**Cer 18:2;O2/18:0**

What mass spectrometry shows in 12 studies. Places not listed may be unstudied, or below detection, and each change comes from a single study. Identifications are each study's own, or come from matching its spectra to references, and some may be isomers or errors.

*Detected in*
• blood plasma (Homo sapiens) [3 studies]
• Ramos cells (Homo sapiens) [1 study]
• gingiva (Homo sapiens) [1 study]
• blood serum (Homo sapiens) [1 study]
• skin (Mus musculus) [1 study]
• skeletal muscle (Mus musculus) [1 study]
• heart (Mus musculus) [1 study]
• bone marrow-derived megakaryocytes (Mus musculus) [1 study]
• retina (Mus musculus) [1 study]
• heart (Sus scrofa) [1 study]

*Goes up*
• transplant recipients at acute GVHD onset vs healthy sibling donors [human EDTA blood plasma from adults in HLA-identical sibling stem cell transplant pairs]: 1.6x (n=26)
• oligomycin (1 µM overnight) vs untreated, BCR knockout [human Ramos Burkitt lymphoma cells]: 2.1x (n=4)
• BCR knockout vs wild type, both with oligomycin (1 µM overnight) [human Ramos Burkitt lymphoma cells]: 3.9x (n=4)